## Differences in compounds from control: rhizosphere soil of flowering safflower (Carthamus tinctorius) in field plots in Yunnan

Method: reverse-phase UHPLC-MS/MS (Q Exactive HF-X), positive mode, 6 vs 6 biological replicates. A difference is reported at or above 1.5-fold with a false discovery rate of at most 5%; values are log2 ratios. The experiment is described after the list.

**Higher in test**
  Leu-Glu  +4.1, 6/6 agree
  Glu-Leu  +3.9, 6/6 agree
  LPE 18:2  +3.7, 6/6 agree
  LPE 16:1  +3.3, 6/6 agree
  LPC 18:3  +3.2, 6/6 agree
  Glycerophosphocholine  +2.9, 6/6 agree
  LPC 18:1  +2.7, 6/6 agree
  Serine  +2.2, 6/6 agree
  5'-Methylthioadenosine  +2.1, 6/6 agree
  LPC 18:2  +2.0, 6/6 agree
  Phenylalanine  +2.0, 6/6 agree
  Choline  +1.7, 6/6 agree
  Leucine  +1.7, 6/6 agree
  Betaine  +1.4, 6/6 agree
  LPC 18:0  +1.3, 5/6 agree
  Tyrosine  +1.2, 6/6 agree
  Pantothenic acid  +1.1, 6/6 agree
  Thymine  +1.1, 6/6 agree
  MG 18:1  +0.8, 6/6 agree
  Adenosine  +0.6, 6/6 agree

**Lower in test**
  Guanine  -3.2, 6/6 agree
  Adenine  -1.8, 6/6 agree
  Xanthine  -1.7, 6/6 agree
  Gly-Pro  -1.5, 6/6 agree
  Proline  -1.2, 6/6 agree
  Pyroglutamic acid  -0.6, 6/6 agree

The two groups: apple orchard intercropping at Lijiang vs soybean–safflower rotation at Chenghai. This comparison sets rhizosphere soil from safflower (Carthamus tinctorius) grown beneath an apple orchard at Lijiang against soil from safflower in a soybean–safflower rotation at Chenghai. Both sets of plots are in Yunnan, China, and were sampled at peak flowering. Metabolites were surveyed by untargeted reverse-phase LC-MS in positive ion mode. Location and cropping system are inseparable here, so the differences may reflect soil type and climate as much as the orchard setting.

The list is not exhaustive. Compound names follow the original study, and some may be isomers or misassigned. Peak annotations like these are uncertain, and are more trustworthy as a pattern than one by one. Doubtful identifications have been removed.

Lysophosphatidylcholines and lysophosphatidylethanolamines are consistently higher in the orchard soil, as are glycerophosphocholine, choline and the dipeptides Leu-Glu and Glu-Leu. Guanine, adenine and xanthine, along with proline and Gly-Pro, are lower.